== 5-Hydroxyindoleacetic acid ==

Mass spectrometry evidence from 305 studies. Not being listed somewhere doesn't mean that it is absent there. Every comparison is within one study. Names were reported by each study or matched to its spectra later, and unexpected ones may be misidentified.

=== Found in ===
feces (Mus musculus) — 47 studies
blood serum (Mus musculus) — 36 studies
feces (Homo sapiens) — 28 studies
blood serum (Homo sapiens) — 16 studies
blood plasma (Homo sapiens) — 15 studies
urine (Homo sapiens) — 15 studies
blood serum (Rattus norvegicus) — 11 studies
cecal contents (Mus musculus) — 10 studies
colon contents (Mus musculus) — 10 studies
liver (Mus musculus) — 8 studies
brain (Mus musculus) — 6 studies
blood serum (Bos taurus) — 5 studies
blood plasma (Mus musculus) — 5 studies
feces (Rattus norvegicus) — 5 studies
cecal contents (Gallus gallus) — 4 studies
intestinal contents (Mus musculus) — 4 studies
hippocampus (Mus musculus) — 4 studies
colon (Mus musculus) — 4 studies
cecal contents (Rattus norvegicus) — 4 studies
blood plasma (Bos taurus) — 3 studies
feces (Bos taurus) — 2 studies
blood serum (Capra hircus) — 2 studies
blood plasma (Gallus gallus) — 2 studies
lung (Mus musculus) — 2 studies
embryonic fibroblasts (Mus musculus) — 2 studies
rumen fluid (Ovis aries) — 2 studies
blood serum (Ovis aries) — 2 studies
blood plasma (Rattus norvegicus) — 2 studies
liver (Rattus norvegicus) — 2 studies
blood serum (Sus scrofa) — 2 studies
feces (Sus scrofa) — 2 studies
colon contents (Sus scrofa) — 2 studies
skin (Ahaetulla prasina) — 1 study
liver (Aquarana catesbeiana) — 1 study
blood serum (Bos grunniens) — 1 study
jejunum (Bos grunniens) — 1 study
jejunum (Bos grunniens with Escherichia coli) — 1 study
jejunum (Bos grunniens with Escherichia coli with Pediococcus pentosaceus) — 1 study
milk (Bos taurus) — 1 study
rectal contents (Bos taurus) — 1 study
blood plasma (Capra hircus) — 1 study
rectal contents (Capra hircus) — 1 study
feces (Capra hircus) — 1 study
ovary (Capra hircus) — 1 study
uterus (Capra hircus) — 1 study
intestinal contents (Cyprinus carpio) — 1 study
hindgut (Cyprinus carpio) — 1 study
hindgut (Cyprinus carpio with Aeromonas hydrophila) — 1 study
feces (Felis catus) — 1 study
blood plasma (Gallus gallus with Mycoplasma synoviae) — 1 study
cecum (Gallus gallus) — 1 study
jejunal contents (Gallus gallus) — 1 study
feces (Gallus gallus) — 1 study
liver (Gallus gallus) — 1 study
subcutaneous adipose tissue (Gallus gallus domesticus) — 1 study
HEK293 cells (Homo sapiens) — 1 study
liver (Homo sapiens) — 1 study
colorectal tumor (Homo sapiens) — 1 study
bronchoalveolar lavage fluid (Homo sapiens) — 1 study
dried blood spot (Homo sapiens) — 1 study
diabetic foot ulcer (Homo sapiens with Staphylococcus aureus) — 1 study
saliva (Homo sapiens) — 1 study
cerebrospinal fluid (Homo sapiens) — 1 study
patient-derived xenograft tumor (Homo sapiens with Mus musculus) — 1 study
meconium (Homo sapiens) — 1 study
uterine fluid (Homo sapiens) — 1 study
MCF-7 cells (Homo sapiens) — 1 study
MDA-MB-231 cells (Homo sapiens) — 1 study
glioblastoma xenograft (Homo sapiens with Mus musculus) — 1 study
colorectum (Homo sapiens) — 1 study
Panc 10.05 cells (Homo sapiens) — 1 study
anterior insular cortex (Macaca fascicularis) — 1 study
parietal cortex (Macaca fascicularis) — 1 study
primary visual cortex (Macaca fascicularis) — 1 study
jejunal contents (Mus musculus) — 1 study
ileal contents (Mus musculus) — 1 study
feces (Mus musculus with Romboutsia ilealis) — 1 study
heart left ventricle (Mus musculus) — 1 study
feces (Mus musculus with Rhizopus microsporus) — 1 study
jejunum (Mus musculus) — 1 study
medial prefrontal cortex (Mus musculus) — 1 study
frontal lobe (Mus musculus) — 1 study
feces (Mus musculus with Limosilactobacillus fermentum) — 1 study
colorectal tumor (Mus musculus) — 1 study
colonic contents (Mus musculus) — 1 study
gut contents (Mus musculus) — 1 study
epididymal white adipose tissue (Mus musculus) — 1 study
skeletal muscle (Mus musculus) — 1 study
visceral white adipose tissue (Mus musculus) — 1 study
fetal serum (Mus musculus) — 1 study
urine (Mus musculus) — 1 study
cerebral cortex (Mus musculus) — 1 study
striatum (Mus musculus) — 1 study
blood serum (Mus musculus with Babesia microti) — 1 study
kidney (Mus musculus) — 1 study
blood serum (Oreochromis niloticus) — 1 study
blood plasma (Oryctolagus cuniculus) — 1 study
abdominal aorta (Oryctolagus cuniculus) — 1 study
blood plasma (Ovis aries) — 1 study
feces (Panthera tigris altaica) — 1 study
esophagus (Rattus norvegicus) — 1 study
intestinal contents (Rattus norvegicus) — 1 study
urine (Rattus norvegicus) — 1 study
feces (Rhinolophus ferrumequinum) — 1 study
blood plasma (Sus scrofa) — 1 study
cervix (Sus scrofa) — 1 study
endometrium (Sus scrofa) — 1 study
feces (Taeniopygia guttata) — 1 study
feces (Trachemys scripta elegans) — 1 study
semen (Tursiops truncatus) — 1 study
seminal plasma (Tursiops truncatus) — 1 study

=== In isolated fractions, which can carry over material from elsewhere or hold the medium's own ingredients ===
urine, extracellular vesicles (Homo sapiens) — 1 study

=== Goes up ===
high-fat high-fructose diet vs basal diet (10 weeks) [blood plasma of male Sprague-Dawley rats]: 2.1× (n=6)
A. muciniphila and L. johnsonii extracellular vesicles vs none, both with ochratoxin A [blood serum of male C57BL/6 mice]: 1.6× (n=6)
lactating cows vs heifers, both under normal conditions [blood serum of Holstein dairy cattle]: 5× (n=6)
DSS-induced colitis vs healthy control [cecal contents of C57 mice]: 2.5× (n=8)
DSS-induced colitis vs healthy control [colon tissue of male C57BL/6 mice]: 4.7× (n=6)
Pkm2 knockout (4-hydroxytamoxifen-induced Cre-ER) vs wild type [immortalized mouse embryonic fibroblasts (Pkm2 floxed, Cre-ER)]: 1.8× (n=4)
fecal microbiota transplantation vs none after antibiotics, both PRV-infected (2 dpi) [feces of mice]: 4.6× (n=4)
sodium butyrate vs saline for 2 weeks, both after hypoxic-ischemic brain damage [colonic and rectal feces of neonatal Wistar rats]: 1.6× (n=6)
unilateral ureteral obstruction (14 days) vs sham, Insig1 flox/flox controls [left kidneys of male C57BL/6J mice]: 1.9× (n=5)
unilateral ureteral obstruction (14 days) vs sham, proximal tubule Insig1 knockout [left kidneys of male C57BL/6J mice]: 2.3× (n=5)
postnatal day 56 vs postnatal day 21, vehicle-treated [liver of C57BL/6 mice]: 1.6× (n=6)

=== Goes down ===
ochratoxin A vs vehicle [blood serum of male C57BL/6 mice]: 2.1× (n=6)
cholecystectomy vs sham operation, 6 weeks after surgery [serum of C57BL/6 mice]: 1.7× (n=6)
Envigo (hyperparasitemia-susceptible) vs Jackson (resistant) vendor mice [blood serum of 7-week-old female C57BL/6 mice]: 2× (n=6)
summer heat stress vs normal conditions, growing heifers [blood serum of Holstein dairy cattle]: 1.6× (n=6)
high-fat diet vs normal chow, both under normal light/dark cycle [cecal contents of male C57BL/6J mice]: 12× (n=6)
DSS-induced colitis vs healthy [colonic contents of male C57BL/6 mice]: 21× (n=8)
infants vs their mothers, 3 months postpartum [stool of human infants vs stool of postpartum mothers]: 4.1× (n=41)
DSS-induced colitis vs healthy [feces of mice]: 18× (n=9)
pseudorabies virus infection (2 dpi) vs uninfected [feces of mice]: 3.3× (n=4)
DSS-induced colitis vs untreated control [feces of adult C57BL/6J mice]: 3.4× (n=8)
high-fat diet vs control diet [feces of mice]: 79× (n=3)
8 weeks after transfer to LBNL (LBNL chow) vs at UNC (UNC chow) [feces of Collaborative Cross mice]: 2.2× (n=48)
pulmonary tuberculosis vs healthy [feces of adults]: 3.1× (n=13)
pulmonary tuberculosis with type 2 diabetes vs healthy [feces of adults]: 5.5× (n=13)
antibiotic treatment vs untreated [feces of female C57BL/6J mice]: 6.2× (n=8)
chronic unpredictable mild stress (4 weeks) vs unstressed control [hippocampus of male C57BL/6J mice]: 2× (n=6)
LPS-induced acute lung injury vs PBS [lung tissue of mice]: 1.8× (n=10)
kidney transplant recipients vs dialysis patients [renal cyst fluid from nephrectomized kidneys of patients with autosomal dominant polycystic kidney disease]: 2.7× (n=13)
ultra-processed diet vs unprocessed diet (2 weeks each, crossover) [urine (spot and 24-h) of adults in an inpatient feeding trial]: 2.6× (n=20)

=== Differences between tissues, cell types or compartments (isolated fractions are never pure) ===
anterior insular cortex vs parietal cortex [cerebral cortex of adult crab-eating macaques]: 1.9× higher (n=5)
colonic vs duodenal contents, control mice [Mus musculus]: 24× higher (n=6)